PI 40:5

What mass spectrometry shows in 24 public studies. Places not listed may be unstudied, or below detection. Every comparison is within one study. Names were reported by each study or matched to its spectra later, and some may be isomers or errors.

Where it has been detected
liver (Mus musculus); 3 studies
blood plasma (Homo sapiens); 2 studies
heart (Mus musculus); 2 studies
blood serum (Canis lupus familiaris); 1 study
skeletal muscle (Homo sapiens); 1 study
iPSC-derived brain organoids (Homo sapiens); 1 study
heart left ventricle (Homo sapiens); 1 study
neuroblastoma PDX-derived organoid cells (Homo sapiens); 1 study
A549 cells (Homo sapiens); 1 study
blood serum (Homo sapiens); 1 study
esophageal squamous cell carcinoma cells (Homo sapiens); 1 study
spleen B cells (Mus musculus); 1 study
C2C12 cells (Mus musculus); 1 study
hepatocytes (Mus musculus); 1 study
cerebral cortex (Mus musculus); 1 study
alveolar macrophages (Mus musculus); 1 study
ovary (Mytilus edulis); 1 study
testis (Mytilus edulis); 1 study
longissimus dorsi muscle (Ovis aries); 1 study
skeletal muscle satellite cells (Ovis aries); 1 study

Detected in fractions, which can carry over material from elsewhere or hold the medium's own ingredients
liver, microsomes (Gadus morhua); 1 study

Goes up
human A549 lung carcinoma cells | Newcastle disease virus infection (MOI 3, 24 h) vs mock | 1.8x (n=5)

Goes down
liver of mice | methionine-choline deficient diet vs control diet | 5.1x (n=6)